Leu-Gln

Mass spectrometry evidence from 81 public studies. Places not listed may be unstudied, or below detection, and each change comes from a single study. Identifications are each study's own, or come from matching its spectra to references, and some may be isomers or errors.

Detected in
• feces (Mus musculus); 14 studies
• feces (Homo sapiens); 7 studies
• liver (Mus musculus); 6 studies
• cecal contents (Mus musculus); 4 studies
• intestinal contents (Mus musculus); 3 studies
• cecal content (Rattus norvegicus); 2 studies
• cultured cells (Alexandrium pacificum); 1 study
• whole plant (Arabidopsis thaliana); 1 study
• leaf (Arabidopsis thaliana); 1 study
• leaf (Arabidopsis thaliana with Pseudomonas syringae); 1 study
• fruiting body (Auricularia heimuer); 1 study
• feces (Bos taurus); 1 study
• leaf (Camellia sinensis); 1 study
• tea infusion (Camellia sinensis); 1 study
• skeletal muscle (Capra hircus); 1 study
• pericarp (Capsicum annuum); 1 study
• seed (Capsicum annuum); 1 study
• placenta (Capsicum annuum); 1 study
• calyx (Capsicum annuum); 1 study
• fruit stalk (Capsicum annuum); 1 study
• pistil (Clematis); 1 study
• intestine (Ctenopharyngodon idella); 1 study
• biofilm (Enterococcus faecalis); 1 study
• cecal contents (Gallus gallus); 1 study
• leaf (Glycine max); 1 study
• root (Glycine max); 1 study
• seed (Glycine max); 1 study
• stem (Glycine max); 1 study
• cultured cells (Hannaella zeae); 1 study
• liver (Homo sapiens); 1 study
• colorectal tumor (Homo sapiens); 1 study
• diabetic foot ulcer (Homo sapiens with Staphylococcus aureus); 1 study
• saliva (Homo sapiens); 1 study
• left atrial appendage (Homo sapiens); 1 study
• biliary organoids (Homo sapiens); 1 study
• colon (Homo sapiens); 1 study
• bronchial epithelial lining fluid (Homo sapiens); 1 study
• sputum (Homo sapiens); 1 study
• cultured cells (Klebsiella pneumoniae); 1 study
• intestinal contents (Micropterus salmoides); 1 study
• tumor-associated macrophages (Mus musculus); 1 study
• feces (Mus musculus with Rhizopus microsporus); 1 study
• colon (Mus musculus); 1 study
• gut contents (Mus musculus); 1 study
• intestinal contents (Mus musculus with Escherichia coli); 1 study
• colon contents (Mus musculus); 1 study
• skeletal muscle (Mus musculus); 1 study
• visceral white adipose tissue (Mus musculus); 1 study
• longissimus dorsi muscle (Ovis aries); 1 study
• feces (Ovis aries); 1 study
• gill (Penaeus vannamei); 1 study
• mycelium (Penicillium italicum); 1 study
• cultured cells (Pseudomonas aeruginosa); 1 study
• esophagus (Rattus norvegicus); 1 study
• INS-1 cells (Rattus norvegicus); 1 study
• shoot (Secale cereale); 1 study
• intestinal contents (Siniperca chuatsi); 1 study
• fruit (Solanum lycopersicum); 1 study
• root (Sorghum bicolor); 1 study
• cultured cells (Staphylococcus aureus); 1 study
• sausage (Sus scrofa); 1 study

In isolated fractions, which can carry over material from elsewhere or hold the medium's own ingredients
• cultured cells, culture medium (Akkermansia muciniphila); 1 study
• cultured cells, culture medium (Enterococcus faecium); 1 study
• root, root exudates (Glycine max); 1 study
• Caco-2 cells, culture medium (Homo sapiens); 1 study
• cultured cells, culture medium (Pseudarthrobacter oxydans); 1 study
• cultured cells, culture medium (Rhizopus microsporus); 1 study
• cultured cells, culture medium (Saccharomyces cerevisiae); 1 study

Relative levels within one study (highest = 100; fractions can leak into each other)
• Capsicum annuum: fruit stalk 100, placenta 46, pericarp 33, calyx 20, down to seed 11

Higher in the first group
• LPS+OVA airway inflammation vs PBS control, females [caecal contents of juvenile BALB/c mice]: 2× (n=5)
• Malus hupehensis leaf extract (1.68 g/kg, 10 days) vs saline, both with carbon tetrachloride-induced liver injury [liver of male C57BL/6J mice]: 2.2× (n=7)
• storage at 20 °C for 8 days vs day 0 [preservative-free low-temperature pork sausage in natural porcine casing]: 3.2× (n=6)
• storage at 20 °C for 10 days vs day 0 [preservative-free low-temperature pork sausage in natural porcine casing]: 3.6× (n=6)
• storage at 20 °C for 12 days vs day 0 [preservative-free low-temperature pork sausage in natural porcine casing]: 5.2× (n=6)

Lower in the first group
• post-cholecystectomy diarrhea vs healthy [human stool]: 2.2× (n=17)

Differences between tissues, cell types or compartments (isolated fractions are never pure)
• stipe vs calyx [Capsicum annuum]: 4× higher (n=3)
• seed vs pericarp [Capsicum annuum]: 2.7× lower (n=3)